Title: Sphingadienine

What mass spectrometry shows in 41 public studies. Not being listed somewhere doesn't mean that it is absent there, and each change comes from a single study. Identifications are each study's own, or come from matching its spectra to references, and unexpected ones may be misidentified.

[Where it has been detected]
- blood plasma (Homo sapiens); 7 studies
- blood serum (Homo sapiens); 4 studies
- blood serum (Mus musculus); 4 studies
- liver (Mus musculus); 4 studies
- feces (Homo sapiens); 3 studies
- feces (Mus musculus); 2 studies
- brain (Mus musculus); 2 studies
- grain (Oryza sativa); 2 studies
- seed (Amaranthus caudatus); 1 study
- seed (Amaranthus cruentus); 1 study
- seed (Amaranthus hypochondriacus); 1 study
- Ramos cells (Homo sapiens); 1 study
- PC-3M cells (Homo sapiens); 1 study
- skin (Homo sapiens); 1 study
- patient-derived xenograft tumor (Homo sapiens with Mus musculus); 1 study
- breast tumor (Homo sapiens); 1 study
- meconium (Homo sapiens); 1 study
- leukocytes (Homo sapiens); 1 study
- HepaRG cells (Homo sapiens); 1 study
- MCF-7 cells (Homo sapiens); 1 study
- glioblastoma xenograft (Homo sapiens with Mus musculus); 1 study
- pancreas (Homo sapiens); 1 study
- ISE6 cells (Ixodes scapularis); 1 study
- ISE6 cells (Ixodes scapularis with Anaplasma phagocytophilum); 1 study
- ISE6 cells (Ixodes scapularis with Borrelia burgdorferi); 1 study
- ISE6 cells (Ixodes scapularis with Rickettsia buchneri); 1 study
- MSIE cells (Mus musculus); 1 study
- cecal contents (Mus musculus); 1 study
- gastrocnemius muscle (Mus musculus); 1 study
- lung (Mus musculus); 1 study
- blood plasma (Mus musculus); 1 study
- epididymal white adipose tissue (Mus musculus); 1 study
- skeletal muscle (Mus musculus); 1 study
- visceral white adipose tissue (Mus musculus); 1 study
- prostate (Mus musculus); 1 study
- fetal serum (Mus musculus); 1 study
- embryonic fibroblasts (Mus musculus); 1 study
- striatum (Mus musculus); 1 study
- cecal content (Rattus norvegicus); 1 study
- blood serum (Rattus norvegicus); 1 study
- heart (Sus scrofa); 1 study
- leaf (Vitis vinifera); 1 study

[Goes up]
- immortalized mouse embryonic fibroblasts (Pkm2 floxed, Cre-ER); Pkm2 knockout (4-hydroxytamoxifen-induced Cre-ER) vs wild type: 1.8-fold (n=4)
- dorsolateral prostate lobes of 24-week-old FVB mice; Hi-MYC vs wild type, both on control diet: 2-fold (n=6)
- skeletal muscle of adult male C57BL/6J mice; high-fat diet vs standard diet, wild type: 1.5-fold (n=5)
- skin biopsies from the lower leg of older human adults; acute wound edge day 7 vs unwounded skin: 1.7-fold (n=13)
- skin biopsies from the lower leg of older human adults; chronic venous ulcer edge vs unwounded skin: 1.6-fold (n=9)

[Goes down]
- feces of female C57BL/6J mice; antibiotic treatment vs untreated: 4.5-fold (n=8)
- mature unmilled grains of Asian rice (Oryza sativa) varieties; black rice varieties vs brown rice varieties: 1.6-fold (n=4)
- liver of C57BL/6 mice; postnatal day 56 vs postnatal day 21, vehicle-treated: 1.5-fold (n=6)
- human PC-3M prostate cancer cells; KMT9α siRNA knockdown vs control siRNA (72 h): 1.7-fold (n=6)